# 9,10,13-Trihydroxystearic acid

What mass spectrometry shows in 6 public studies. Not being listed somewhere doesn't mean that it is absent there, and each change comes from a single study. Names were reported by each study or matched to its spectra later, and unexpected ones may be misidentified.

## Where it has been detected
cecal contents (Gallus gallus) | 1 study
colon contents (Mus musculus) | 1 study
intestinal contents (Mus musculus) | 1 study
blood serum (Ovis aries) | 1 study
feces (Sus scrofa) | 1 study
stinky tofu brine (microbial community with Glycine max) | 1 study

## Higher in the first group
15 days vs 0 days of fermentation, in Changsha stinky tofu fermentation brine: 4-fold (n=6)
30 days vs 0 days of fermentation, in Changsha stinky tofu fermentation brine: 10-fold (n=6)
45 days vs 0 days of fermentation, in Changsha stinky tofu fermentation brine: 20-fold (n=6)
60 days vs 0 days of fermentation, in Changsha stinky tofu fermentation brine: 15-fold (n=6)